# Metabolites in Lotus corniculatus fine roots from a grassland biodiversity experiment

Fine roots of bird's-foot trefoil (Lotus corniculatus), a legume that forms nitrogen-fixing root nodules, were taken from soil cores in a grassland biodiversity experiment, washed and extracted with aqueous methanol. Extracts were analysed by reversed-phase liquid chromatography–mass spectrometry in positive mode, with compound names assigned automatically from fragmentation spectra.

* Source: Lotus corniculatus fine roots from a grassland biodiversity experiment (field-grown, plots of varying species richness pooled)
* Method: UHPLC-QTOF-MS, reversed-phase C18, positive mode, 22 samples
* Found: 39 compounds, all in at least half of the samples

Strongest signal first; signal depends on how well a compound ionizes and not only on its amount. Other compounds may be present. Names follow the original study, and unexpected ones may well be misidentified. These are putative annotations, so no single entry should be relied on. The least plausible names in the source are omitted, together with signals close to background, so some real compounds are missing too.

| metabolite | seen in |
| --- | --- |
| Soyasaponin I | 21/22 |
| Asparagine | 21/22 |
| Catechin | 21/22 |
| Oleanolic acid | 21/22 |
| 4,5-Dicaffeoylquinic acid | 20/22 |
| LPC 16:0 | 22/22 |
| LPE 16:0 | 22/22 |
| Glutamic acid | 22/22 |
| 13-HOTrE | 22/22 |
| LPE 18:2 | 22/22 |
| Soyasaponin III | 22/22 |
| Arginine | 22/22 |
| 13-OxoODE | 22/22 |
| Glutamine | 21/22 |
| LPE 18:1 | 22/22 |
| LPE 18:3 | 22/22 |
| Procyanidin C1 | 21/22 |
| LPC 18:3 | 22/22 |
| Aspartic acid | 22/22 |
| Adenine | 22/22 |
| Tyrosine | 22/22 |
| Ser-Pro | 21/22 |
| Thr-Pro | 20/22 |
| Vanillic acid | 22/22 |
| Pantothenic acid | 22/22 |
| LPE 18:0 | 22/22 |
| Sinapic acid | 22/22 |
| Soyasaponin II | 14/22 |
| Coumestrol | 20/22 |
| MGMG 18:2 | 21/22 |
| Pyridoxine | 22/22 |
| 3-O-Feruloylquinic acid | 22/22 |
| Roseoside | 16/22 |
| Ser-Ile | 19/22 |
| 1-O-Sinapoylglucose | 14/22 |
| Coniferyl alcohol | 12/22 |
| gamma-Glu-Val | 17/22 |
| Ile-Pro | 18/22 |
| Vanillin | 20/22 |

Soyasaponin I leads, followed by asparagine, a main transport form of fixed nitrogen in many temperate legumes, and catechin. Coumestrol, a coumestan found in legumes, is detected at low intensity.